Metabolites annotated in grapevine (Vitis vinifera) leaves by negative-mode LC-MS

Leaves were taken from Riesling, Cabernet Sauvignon and seedlings of a cross between them. The plants were either grown from cuttings in growth chambers and given a 3 h heat shock, or sampled in the vineyard in the cool early morning and during hot afternoons. Leaf extracts were profiled by untargeted liquid chromatography–mass spectrometry in negative ionization mode. Compounds were annotated tentatively by matching their fragmentation spectra to reference libraries.

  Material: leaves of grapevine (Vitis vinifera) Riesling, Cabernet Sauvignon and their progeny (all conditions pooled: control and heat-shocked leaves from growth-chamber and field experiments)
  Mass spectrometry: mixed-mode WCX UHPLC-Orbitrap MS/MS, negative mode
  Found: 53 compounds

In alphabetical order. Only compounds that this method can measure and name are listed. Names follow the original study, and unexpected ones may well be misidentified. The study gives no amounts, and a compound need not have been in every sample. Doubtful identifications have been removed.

3-Dehydroshikimic acid; 4-Hydroxybenzoic acid; Adenosine; ADP; AMP; Ascorbic acid; Aspartic acid; Caffeic acid hexoside; Caffeoylquinic acid; Citric acid; Coumaric acid; Coumaroyl hexoside; Coumaroylquinic acid; Dehydroascorbic acid; Epicatechin.
Epicatechin gallate; FAD; Ferulic acid; Feruloyl hexoside; Fructose; Fumaric acid; Glutamic acid; Glutamine; Glutathione; Glutathione disulfide; Glyceric acid; Guanosine; Hyperoside; Inosine; Kaempferol 3-glucuronide.
Malic acid; Myricetin; Pantothenic acid; Phenylalanine; Phosphoenolpyruvic acid; Procyanidin B1; Procyanidin B2; Procyanidin C1; Pyroglutamic acid; Quercetin; Quercetin 3-O-glucuronide; Shikimic acid; Succinic acid; Sucrose; Tartaric acid.
Threonic acid; Trehalose 6-phosphate; Tryptophan; Tyrosine; UDP-glucose; Uridine; Xanthine; Xanthosine.

The list covers several families typical of grape leaves: organic acids including tartaric and malic acid, hydroxycinnamic acid conjugates such as caffeoylquinic and coumaroylquinic acid, flavan-3-ols and procyanidins, and quercetin and kaempferol glucuronides. Nucleosides, nucleotides and the glutathione redox pair also appear. Most names are library matches and not confirmed with standards, so isomers such as individual procyanidin dimers or hexoside positions may be mis-assigned.